# TG 18:0_30:0

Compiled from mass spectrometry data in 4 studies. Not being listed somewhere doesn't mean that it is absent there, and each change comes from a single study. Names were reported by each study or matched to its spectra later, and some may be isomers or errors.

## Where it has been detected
- N/TERT-1 cells (Homo sapiens)  1 study
- blood serum (Homo sapiens)  1 study
- blood plasma (Homo sapiens)  1 study
- EO771 cells (Mus musculus)  1 study

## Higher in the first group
- EDTA blood plasma of adults; 6-month convalescence vs acute COVID-19: 1.8x (n=117)

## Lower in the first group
- mouse EO771 breast cancer cells; palmitoleic acid (5 µM, 2 days) vs DMSO: 8.5x (n=3)